**Metabolites in Epimedium brevicornu leaf material after solid-state fermentation with Aspergillus cristatus (negative-mode LC-MS)**

Leaf material of the medicinal plant Epimedium brevicornu was fermented in the solid state with Aspergillus cristatus, the 'golden flower' fungus used to ferment Fu brick tea. The fermented mass contains both plant tissue and fungal growth. It was extracted in cold methanol, acetonitrile and water and surveyed by untargeted LC-MS in negative ion mode.

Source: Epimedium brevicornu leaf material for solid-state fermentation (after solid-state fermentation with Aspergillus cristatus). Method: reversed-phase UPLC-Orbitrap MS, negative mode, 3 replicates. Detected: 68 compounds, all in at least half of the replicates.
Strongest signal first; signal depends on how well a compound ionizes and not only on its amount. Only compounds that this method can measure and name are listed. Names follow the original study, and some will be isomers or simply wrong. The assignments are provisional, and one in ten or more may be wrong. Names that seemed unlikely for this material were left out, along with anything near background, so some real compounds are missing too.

Quinic acid
Yinyanghuo B
Flavoglaucin
Mannitol
Hyperoside
Malic acid
Gluconic acid
Quercitrin
Icariin
Noranhydroicaritin 3-rhamnosyl-(1->2)-rhamnoside
Afzelin
Apigenin
LPG 16:0
Ikarisoside B
Caffeic acid
Lactic acid
Succinic acid
12-Hydroxyjasmonic acid
Threonic acid
9-HODE
DGMG 18:3
myo-Inositol
Epicatechin
13-HOTrE
Trehalose
Shikimic acid
Glyceric acid
trans-Aconitic acid
Icaritin
2-Isopropylmalic acid
Epimedoside C
Gallic acid
Sagittatoside A
Icariside I
9,10-DiHOME
Abscisic acid
12,13-DiHOME
Epimedin C
Epimedin A
Hexandraside D
3-Methyl-2-oxobutanoic acid
Anhydroicaritin 3,7-diglucoside
Phosphate
Flavonol O-Hex-dHex O-Hex
9,10,11-Trihydroxy-12-octadecenoic acid
Icariside F2
Epimedoside A
FA 18:1;O
LPC 18:3
Azelaic acid
Arabitol
2-Oxoglutaric acid
Neoechinulin E
LPI 18:3
Kaempferol 3-rhamnosylhexoside
LPE 16:0
LPC 18:2
2-Hydroxy-3-methylbutyric acid
Caffeic acid hexoside
3-Isopropylmalic acid
5-p-Coumaroylquinic acid
Jasmonic acid
MGMG 18:2
PG 16:0_18:1
LPE 18:2
LPG 18:1
Uridine
LPE 18:3

Alongside plant metabolites such as quinic acid and Epimedium flavonols like Yinyanghuo B and icariin, the list includes flavoglaucin, a prenylated benzaldehyde made by Aspergillus (Eurotium) species. It also includes the fungal indole alkaloid neoechinulin E. Mannitol, a polyol that filamentous fungi accumulate, ranks near the top, so the material is a plant–fungus mixture and not leaf alone.